## Metabolites of Euglena gracilis cells in normal medium, positive-ion LC-MS

Euglena gracilis is a photosynthetic freshwater flagellate whose chloroplasts came from a green alga. Cells grown in normal medium were harvested on day 8, quenched in liquid nitrogen and extracted with methanol, acetonitrile and water. The extract was analysed by reverse-phase LC-MS in positive ion mode.

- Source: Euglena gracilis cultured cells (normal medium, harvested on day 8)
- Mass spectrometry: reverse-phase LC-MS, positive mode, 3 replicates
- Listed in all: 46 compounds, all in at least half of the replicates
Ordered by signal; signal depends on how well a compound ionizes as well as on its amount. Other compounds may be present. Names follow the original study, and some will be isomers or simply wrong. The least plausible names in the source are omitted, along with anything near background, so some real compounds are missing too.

rank	metabolite	detected in
1	Choline	3/3
2	Arginine	3/3
3	Sphinganine	3/3
4	CAR 2:0	3/3
5	LPC 20:4	3/3
6	LPC 14:0	3/3
7	Adenosine	3/3
8	Carnitine	3/3
9	Glutamic acid	3/3
10	Pyropheophorbide a	3/3
11	LPE 16:0	3/3
12	LPC 16:0	3/3
13	Guanine	3/3
14	LPC 20:3	3/3
15	Phenylalanine	3/3
16	Glycerophosphocholine	3/3
17	CAR 14:0	3/3
18	CAR 3:0	3/3
19	Valine	3/3
20	LPC 20:2	3/3
21	Lysine	3/3
22	Pyridoxine	3/3
23	Histidine	3/3
24	Adenine	3/3
25	PC 18:2_18:2	3/3
26	Pantothenic acid	3/3
27	NMN	3/3
28	CAR 12:0	3/3
29	PC 16:0_22:6	3/3
30	LPC 18:3	3/3
31	CAR 4:0	3/3
32	DGDG 16:0_18:3	3/3
33	NAD+	3/3
34	CMP	3/3
35	CAR 8:0	3/3
36	Pyridoxamine 5'-phosphate	3/3
37	CAR 10:0	3/3
38	DGDG 18:3_18:3	3/3
39	ADP	3/3
40	5'-Methylthioadenosine	3/3
41	FAD	3/3
42	Leu-Phe	3/3
43	Riboflavin	3/3
44	Leu-Leu	3/3
45	Biotin	3/3
46	Acetyl-CoA	2/3

Choline, arginine, sphinganine and acetylcarnitine give the strongest signals, followed by several lysophosphatidylcholines, including species with 20-carbon chains. Chloroplast markers also appear: the galactolipids DGDG 16:0_18:3 and 18:3_18:3, and pyropheophorbide a, a breakdown product of chlorophyll. Intensities across different compounds also reflect how well each one ionizes.